# Metabolites of Oldenlandia corymbosa leaves (negative-mode targeted LC-MS/MS)

Leaves were taken from flowering Oldenlandia corymbosa plants, a Rubiaceae herb related to the medicinal Oldenlandia diffusa, grown at a traditional Chinese medicine plantation. Each sample pooled leaves from several plants, which were freeze-dried, extracted in aqueous methanol and analysed by widely targeted MRM LC-MS/MS in negative ion mode.

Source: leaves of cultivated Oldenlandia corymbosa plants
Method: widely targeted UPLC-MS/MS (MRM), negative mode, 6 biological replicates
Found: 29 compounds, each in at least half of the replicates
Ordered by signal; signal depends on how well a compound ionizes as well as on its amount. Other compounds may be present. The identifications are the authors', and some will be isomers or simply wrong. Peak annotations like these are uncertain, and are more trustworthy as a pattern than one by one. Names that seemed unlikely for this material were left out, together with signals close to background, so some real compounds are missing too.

Isochlorogenic acid B
Deacetylasperulosidic acid
Deacetylasperuloside
Ursolic acid (tentative)
Coumaroylquinic acid
Cryptochlorogenic acid
4-Hydroxybenzoic acid
1-(4-Hydroxybenzoyl)glucose
10-O-Caffeoylgeniposidic acid
Deacetylasperulosidic acid methyl ester
1-O-p-Coumaroyl-beta-D-glucose
Asperulosidic acid
Isoquercitrin
Monotropein
1-O-Vanilloylglucose
4-Hydroxybenzoic acid glucoside
2-Hydroxy-3-methylanthraquinone
5-p-Coumaroylquinic acid
Protocatechuic acid (tentative)
Quinolinic acid
4-Hydroxybenzaldehyde
Geniposidic acid
Kaempferol 3-sophoroside
Phenylacetic acid
6-O-p-Coumaroylscandoside methyl ester
Sinapic acid
Syringic acid
10-O-p-Coumaroylgeniposidic acid
Phosphoethanolamine

Caffeoylquinic acids, led by isochlorogenic acid B and followed by cryptochlorogenic acid, sit alongside iridoid glycosides such as deacetylasperulosidic acid, deacetylasperuloside and monotropein. Ursolic acid, a triterpene acid reported from Oldenlandia, is tentatively identified.